Polar metabolites of fission yeast Schizosaccharomyces pombe cells detected by negative-mode HILIC LC-MS

Wild-type haploid Schizosaccharomyces pombe (strain 972 h-) was grown at 26 °C in EMM2 minimal medium with glucose lowered to 0.1%. Metabolites were extracted and analysed by zwitterionic HILIC with Orbitrap mass spectrometry in negative ion mode. Fission yeast is a single-celled fungus widely used as a model eukaryote.

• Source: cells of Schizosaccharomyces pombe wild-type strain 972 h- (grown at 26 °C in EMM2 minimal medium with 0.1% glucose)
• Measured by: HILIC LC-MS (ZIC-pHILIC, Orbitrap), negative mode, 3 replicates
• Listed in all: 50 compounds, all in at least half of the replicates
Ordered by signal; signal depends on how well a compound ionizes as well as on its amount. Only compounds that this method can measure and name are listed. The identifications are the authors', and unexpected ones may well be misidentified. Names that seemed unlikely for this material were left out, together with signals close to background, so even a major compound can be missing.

1. Trehalose
2. UDP-glucose
3. Glutamic acid
4. UTP
5. GTP
6. Phosphoglyceric acid
7. Glucose 6-phosphate
8. Aspartic acid
9. Citric acid
10. Fructose 6-phosphate
11. CTP
12. Trehalose 6-phosphate
13. Sedoheptulose 7-phosphate
14. Fructose 1,6-bisphosphate
15. UDP-N-acetylglucosamine
16. Phosphoenolpyruvic acid
17. Pentose phosphate
18. UDP
19. Ornithine
20. PRPP
21. GDP
22. Glycerol 2-phosphate
23. Citramalic acid
24. UMP
25. Lysine
26. myo-Inositol
27. 6-Phosphogluconic acid
28. AICAR
29. Malic acid
30. CDP
31. Guanosine
32. Saccharopine
33. Leucine
34. 2-Oxoglutaric acid
35. Uracil
36. GMP
37. Isoleucine
38. Glyceric acid
39. Diphosphoglyceric acid
40. Hypoxanthine
41. Serine
42. Uridine
43. Asparagine
44. Succinic acid
45. Gluconic acid
46. CMP
47. Glucose
48. cAMP
49. Uric acid
50. N-Acetylaspartic acid

Trehalose, a storage and stress-protection sugar in yeasts, leads the list, followed by UDP-glucose and glutamate. Trehalose 6-phosphate, its biosynthetic precursor, is also prominent, along with glycolytic and pentose phosphate intermediates and nucleoside triphosphates. Free glucose is low, consistent with growth in glucose-limited medium.